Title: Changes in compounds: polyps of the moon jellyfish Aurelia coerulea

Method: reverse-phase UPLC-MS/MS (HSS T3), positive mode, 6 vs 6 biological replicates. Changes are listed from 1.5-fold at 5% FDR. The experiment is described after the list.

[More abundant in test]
molecule	fold
Phe-Arg	3.8×
Leu-Tyr	3.5×
Lys-Phe	3×
Leu-Ile	2.7×
Val-Phe	2.4×
Thr-Tyr	2.4×
Thr-Met	1.8×
Val-Ile	1.7×
Asn-Phe	1.7×

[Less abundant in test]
compound	fold
Nicotinamide	5.7×
LPE 18:1	2.6×
LPE 16:0	2.5×
1-Methylguanosine	2.4×
Cytidine	1.8×
2'-O-Methylguanosine	1.6×

The comparison: co-culture with Bacillus SG15 vs seawater, 32 days. Moon jellyfish polyps were grown for 32 days either with a repeatedly renewed suspension of Bacillus paramycoides strain SG15 or in plain seawater, with identical feeding on nauplii. SG15 lowers the polyps' rate of asexual reproduction, which the study links to reduced vitamin uptake. Whole pooled polyps were profiled by untargeted positive-mode LC-MS.

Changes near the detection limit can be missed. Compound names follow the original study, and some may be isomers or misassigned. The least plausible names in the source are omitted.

Dipeptides, mostly containing aromatic or branched-chain residues, are higher in co-cultured polyps. Nicotinamide, two lysophosphatidylethanolamines and methylated guanosines are lower. The dipeptide increases could partly reflect bacterial cells or bacterial protein breakdown carried into the whole-polyp extracts.